**Loss of lactate oxidase LctO and the metabolome of Streptococcus pneumoniae D39**

A Streptococcus pneumoniae D39 mutant lacking lctO was compared with the wild type, both grown in chemically defined medium. LctO oxidizes lactate to pyruvate and produces hydrogen peroxide, feeding pyruvate back to pyruvate oxidase under aerobic conditions.

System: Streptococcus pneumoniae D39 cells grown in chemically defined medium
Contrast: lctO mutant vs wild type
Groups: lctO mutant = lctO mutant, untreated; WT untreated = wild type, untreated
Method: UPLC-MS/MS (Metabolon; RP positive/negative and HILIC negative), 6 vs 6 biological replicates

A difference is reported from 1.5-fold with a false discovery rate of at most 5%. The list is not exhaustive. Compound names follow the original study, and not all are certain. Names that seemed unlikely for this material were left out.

Of 152 compounds compared, 8 were higher and 2 lower in “lctO mutant” than in “WT untreated”.

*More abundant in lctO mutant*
Lactic acid: 22-fold, 6/6 agree, q=0.005; Glutathione: 14-fold, 6/6 agree, q=0.01; Pyruvic acid: 8.6-fold, 6/6 agree, q=0.03; 3-Phosphoglyceric acid: 5-fold, 6/6 agree, q=0.01; Phosphoenolpyruvic acid: 4.9-fold, 6/6 agree, q=0.01; Methionine: 4.5-fold, 6/6 agree, q=0.01; Biotin: 3.7-fold, 6/6 agree, q=0.009; 5'-Methylthioadenosine: 3.5-fold, 6/6 agree, q=0.01.

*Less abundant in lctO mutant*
Hexose diphosphate: 7.2-fold, 6/6 agree, q=0.005; Dihydroxyacetone phosphate: 3.5-fold, 6/6 agree, q=0.01.

Lactate rises about 22-fold, as expected when lactate oxidation is lost. Reduced glutathione and methionine are also higher, and hexose diphosphate is lower.